Title: Polar metabolites detected in negative ion mode in tumor-associated macrophages from subcutaneous mouse Hepa1-6 tumors

Macrophages were isolated from subcutaneous tumors of the Hepa1-6 mouse liver cancer line grown in mice. Some mice had the branched-chain amino acid transaminase gene Bcat1 deleted in macrophages, and others were floxed controls, and all animals are considered together here. BCAT1 converts leucine, isoleucine and valine into their branched-chain keto acids. Extracts were separated by hydrophilic interaction chromatography and read in negative ion mode, which favours acids, phosphorylated sugars, nucleotides and fatty acids.

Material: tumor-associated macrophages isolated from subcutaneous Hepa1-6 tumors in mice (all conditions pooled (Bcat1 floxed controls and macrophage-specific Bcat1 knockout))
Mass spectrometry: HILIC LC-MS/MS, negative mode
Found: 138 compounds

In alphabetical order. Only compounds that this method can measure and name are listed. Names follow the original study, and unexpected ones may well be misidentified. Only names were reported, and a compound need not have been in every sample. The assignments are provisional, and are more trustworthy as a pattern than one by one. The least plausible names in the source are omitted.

2-Aminoadipic acid
2-Aminobutyric acid
2-Oxoglutaric acid
3-Phosphoglyceric acid
3-Ureidopropionic acid
4-Hydroxyproline
6-Phosphogluconic acid
Adenine
ADP
ADP-ribose
Ala-Ala
Alanine
Arachidonic acid
ATP
CDP-choline
CDP-ethanolamine
Cholesterol sulfate
Citric acid
Cysteine-glutathione disulfide
Deoxyinosine
Deoxyuridine
EPA
FA 20:1
FA 20:2
FA 22:4
FA 22:6
FMN
Fructose 1,6-bisphosphate
Fumaric acid
gamma-Glu-Gln
gamma-Glu-Glu
GDP
GDP-fucose
GDP-mannose
Glutamic acid
Glutaric acid
Glutathione disulfide
Gly-Leu
Gly-Pro
Glycerol 3-phosphate
Heptadecanoic acid
His-Leu
His-Val
Histidine
Ile-Met
Ile-Pro
Itaconic acid
Lactic acid
Lauric acid
Leu-Leu
Leu-Phe
Leu-Trp
Leu-Val
LPI 18:2
LPS 18:1
Lys-Gln
Lys-Ile
Lys-Val
Malic acid
Met-Phe
Met-Trp
myo-Inositol
Myristic acid
N-Acetylaspartic acid
N-Acetylglucosamine 6-phosphate
N-Acetylglutamic acid
N-Acetylneuraminic acid
N-Glycolylneuraminic acid
N6-Acetyllysine
NAD+
NADP+
Nicotinamide
Oleic acid
Palmitic acid
Palmitoleic acid
Pantothenic acid
PE 16:0_18:2
PE 16:0_20:4
PE 18:0_20:4
PE P-16:0/22:6
Pentadecanoic acid
PG 16:0_18:1
PG 18:1_18:1
Phe-Arg
Phe-Gln
Phe-Glu
Phe-His
Phe-Met
Phe-Pro
Phe-Tyr
Phe-Val
Phosphate
Phosphocreatine
PI 18:0_20:4
Pro-Ala
Pro-Ile
PS 16:0_20:4
PS 18:0_18:1
PS 18:0_18:2
PS 18:0_22:6
Pseudouridine
Pyroglutamic acid
Pyrophosphate
Pyruvic acid
Sarcosine
Ser-Ala
Ser-Asn
Ser-Asp
Ser-His
Ser-Leu
SM 32:1;O2
Stearic acid
Taurine
Thr-Asn
Thr-Glu
Thr-Leu
Thr-Ser
Thr-Thr
Tyr-Ala
Tyr-Asn
Tyr-Gln
Tyr-Ser
Tyr-Thr
Tyr-Val
UDP
UDP-glucose
UDP-glucuronic acid
UDP-N-acetylglucosamine
UMP
Uracil
Uric acid
Val-Arg
Val-Asn
Val-Met
Val-Phe
Val-Trp
Val-Val
Xanthine

The list covers central carbon metabolism (glycolytic and citric acid cycle intermediates, 6-phosphogluconate), nucleotides and nucleotide sugars used in glycosylation, and free polyunsaturated fatty acids such as arachidonic acid. Itaconic acid, a metabolite made by activated macrophages, was detected. The many dipeptide names come from spectral matching and may not distinguish isomers with the same residues.